## Phenol

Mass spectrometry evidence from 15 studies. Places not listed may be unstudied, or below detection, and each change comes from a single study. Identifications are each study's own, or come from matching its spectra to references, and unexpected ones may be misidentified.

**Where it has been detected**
• feces (Mus musculus) | 3 studies
• urine (Homo sapiens) | 2 studies
• rumen fluid (Bos taurus) | 1 study
• blood plasma (Bos taurus) | 1 study
• rumen fluid (Capra hircus) | 1 study
• cecal contents (Gallus gallus) | 1 study
• blood plasma (Homo sapiens) | 1 study
• feces (Homo sapiens) | 1 study
• blood serum (Mus musculus) | 1 study
• intestinal contents (Mus musculus) | 1 study
• blood plasma (Oryctolagus cuniculus) | 1 study
• colonic contents (Ovis aries) | 1 study

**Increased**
• blood serum of BALB/c mice; co-housed with pet store mice (4 weeks) vs specific pathogen-free, BALB/c: 2.5-fold (n=6)